Title: Gly-Hyp

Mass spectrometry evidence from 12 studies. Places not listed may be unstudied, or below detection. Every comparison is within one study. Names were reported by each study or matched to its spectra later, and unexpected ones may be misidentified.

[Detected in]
• intestinal contents (Larimichthys crocea)  2 studies
• feces (Mus musculus)  2 studies
• skeletal muscle (Capra hircus)  1 study
• hindgut (Cyprinus carpio)  1 study
• hindgut (Cyprinus carpio with Aeromonas hydrophila)  1 study
• jejunal contents (Gallus gallus)  1 study
• blood plasma (Homo sapiens)  1 study
• feces (Homo sapiens)  1 study
• blood plasma (Mus musculus)  1 study
• blood serum (Mus musculus)  1 study
• feces (Rattus norvegicus)  1 study